Title: Metabolites detected in Escherichia coli BL21 lysate cell-free protein expression reactions

Cell-free expression systems make protein outside living cells, using a crude Escherichia coli lysate with added amino acids, nucleotides, salts, cofactors and an energy source. The lysate's own enzymes stay active, so the reaction carries on central carbon, nucleotide and amino acid metabolism while protein is being made. Here BL21 lysates were pre-incubated at 4, 25 or 37 °C before reactions were assembled, and the reactions were sampled over the first hours. Polar metabolites were derivatized and identified by two-dimensional gas chromatography with time-of-flight mass spectrometry.

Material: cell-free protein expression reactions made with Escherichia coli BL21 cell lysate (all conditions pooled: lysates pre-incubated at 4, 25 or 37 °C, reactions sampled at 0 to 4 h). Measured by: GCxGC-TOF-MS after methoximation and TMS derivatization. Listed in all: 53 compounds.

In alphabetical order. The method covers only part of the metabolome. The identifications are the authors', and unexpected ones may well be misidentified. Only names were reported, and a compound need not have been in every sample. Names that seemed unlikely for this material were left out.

- 2-Hydroxyglutaric acid
- 5'-Methylthioadenosine
- 6-Phosphogluconic acid
- Adenine
- Alanine
- AMP
- Aspartic acid
- Cytosine
- Deoxyadenosine
- Diaminopimelic acid
- Ethanolamine
- Fumaric acid
- GABA
- Glucose
- Glutamic acid
- Glutamine
- Glyceric acid
- Glycerol
- Glycerol 3-phosphate
- Glycine
- GMP
- Guanine
- Histidine
- Hypoxanthine
- Indole
- Isoleucine
- Lactic acid
- Leucine
- Lysine
- Malic acid
- Methionine
- Nicotinamide
- Nicotinic acid
- Ornithine
- Pantothenic acid
- Phenylalanine
- Phosphate
- Proline
- Putrescine
- Pyrophosphate
- Pyruvic acid
- Ribose
- Ribose 5-phosphate
- Serine
- Spermidine
- Succinic acid
- Threonine
- Tryptophan
- Tyrosine
- UMP
- Uracil
- Valine
- Xanthine

The list holds seventeen of the twenty proteinogenic amino acids (arginine, asparagine and cysteine are absent), plus glycolytic, fermentation and TCA-cycle compounds such as pyruvate, lactate, succinate, fumarate and malate, and pentose-phosphate compounds such as 6-phosphogluconate and ribose 5-phosphate. Many entries, including the amino acids, glutamate, putrescine and spermidine, are ingredients added to the reaction mix, so their presence reflects what was supplied as well as what the lysate made. Nucleotides appear as monophosphates, nucleosides and free bases (AMP, GMP, UMP, deoxyadenosine, adenine, guanine, hypoxanthine, xanthine, uracil), consistent with nucleotide turnover in the lysate.